== Deoxynivalenol versus water on spikelets of a near-isogenic wheat line (Triticum aestivum) after 12 h ==

Deoxynivalenol (DON) is the main trichothecene mycotoxin of Fusarium graminearum. It inhibits protein synthesis and serves the fungus as a virulence factor in head blight. Flowering ears of a near-isogenic wheat line, one of a set differing in the resistance loci Fhb1 and Qfhs.ifa-5A, received 1 mg DON or water on ten central spikelets. The treated ear section was harvested 12 h later and analysed by GC-MS.

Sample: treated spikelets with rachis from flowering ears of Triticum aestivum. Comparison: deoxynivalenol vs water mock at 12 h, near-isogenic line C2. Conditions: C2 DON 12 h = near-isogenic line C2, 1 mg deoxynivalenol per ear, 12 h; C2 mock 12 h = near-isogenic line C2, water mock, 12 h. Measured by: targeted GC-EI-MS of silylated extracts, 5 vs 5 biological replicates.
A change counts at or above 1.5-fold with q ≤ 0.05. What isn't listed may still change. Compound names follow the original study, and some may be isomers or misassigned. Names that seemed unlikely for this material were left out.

Of 46 compounds tested, 5 were higher and none lower in “C2 DON 12 h” than in “C2 mock 12 h”.

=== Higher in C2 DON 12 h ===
• Isoleucine; 2.3×, 5/5 agree, q=0.0001
• Shikimic acid; 1.8×, 5/5 agree, q=0.007
• Proline; 1.7×, 5/5 agree, q=0.006
• Lysine; 1.7×, 5/5 agree, q=0.02
• Phenylalanine; 1.5×, 5/5 agree, q=0.007

Early increases involve isoleucine, proline, lysine and phenylalanine. Shikimic acid, the intermediate that leads to the aromatic amino acids, also rises.